**Lipids detected in positive ion mode in control mouse heart**

Whole heart tissue from control mice was extracted with a methanol–acetonitrile–water mixture. The extracts were analysed by liquid chromatography–tandem mass spectrometry in positive ion mode, which favours phosphatidylcholines, glycerolipids, ceramides, cholesteryl esters and acylcarnitines. These mice are the controls for a study of a two-hit heart failure model.

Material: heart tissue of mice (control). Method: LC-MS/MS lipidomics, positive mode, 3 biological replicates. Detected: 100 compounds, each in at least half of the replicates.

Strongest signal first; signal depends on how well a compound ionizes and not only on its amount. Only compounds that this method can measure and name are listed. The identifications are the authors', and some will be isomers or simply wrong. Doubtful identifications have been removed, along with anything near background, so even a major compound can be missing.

PC 16:0_22:6; PC 18:0_22:6; PC 16:0_18:2; PC 16:0_20:4; PC 18:0_20:4; PC 18:2_22:6; PC 18:0_18:2; PC 16:0_18:1; PC 18:1_18:2; PC 16:0_22:5; PC 18:0_18:1; PC 16:0_16:0; PE O-16:1_22:6; PE O-18:1_22:6; PC 18:2_18:2; PC 18:1_22:6; LPC 18:0; LPC 16:0; LPC 22:6.
PC 18:2_20:4; TG 18:1_18:2_18:2; TG 16:0_18:2_18:2; PI 38:4; PE 18:0_18:2; PC 18:0_22:4; PS 18:0_22:6; PC 16:0_18:0; LPC 18:1; DG 18:1_18:2; DG 16:0_18:0; Coenzyme Q9; LPC 20:4; PE 18:1_20:4; CL 36:4_40:8; TG 16:0_16:0_18:2; DG 18:0_18:0; PC 16:0_16:1; TG 18:1_18:2_20:4.
DG 16:0_18:2; CL 36:4_38:5; DG 18:1_18:1; PE O-18:1_22:5; SM 18:1;O2/23:0; TG 18:0_18:1_18:1; PE 16:0_20:4; Cer 18:1;O2/22:0; CE 18:2; DG 16:0_16:0; TG 16:0_18:1_18:1; DG 16:0_18:1; PE 18:1_18:2; PE O-18:1_18:2; SM 18:2;O2/24:1; TG 14:0_18:1_18:2; TG 16:1_18:2_18:2; DG 18:2_18:2; TG 16:0_18:2_22:6.
TG 16:0_16:0_18:0; PI 36:2; Cer 18:1;O2/20:0; DG 18:0_20:4; TG 16:0_18:0_18:1; Cer 18:1;O2/24:0; PE O-18:1_22:4; TG 14:0_16:0_18:0; TG 16:0_16:0_22:6; Cer 18:1;O2/24:1; PE 16:1_22:6; CL 36:4_38:6; PE 18:0_18:1; TG 14:0_16:0_18:1; TG 14:0_16:0_18:2; PC 22:6_22:6; PI 40:6; PI 38:5; PS 18:0_20:4.
DG 16:0_22:6; Coenzyme Q10; Cer 18:1;O2/18:0; MG 18:0; DG 18:0_18:1; TG 18:0_18:0_18:1; CE 22:6; PI 36:3; CAR 20:4; DG 16:0_20:4; Cer 18:1;O2/16:0; PI 34:2; PE 20:4_22:6; TG 15:0_16:0_18:1; TG 15:0_16:0_18:2; CAR 18:0; CE 18:1; PI 40:4; CAR 18:2.
LPC O-16:0; BMP 18:2_18:2; LPC 14:0; CAR 18:1; CAR 16:1.

Phosphatidylcholines dominate the top ranks, led by species carrying docosahexaenoic acid (PC 16:0_22:6, PC 18:0_22:6). Coenzyme Q9, the main ubiquinone in mice, is detected, as are cardiolipins, triacylglycerols and diacylglycerols.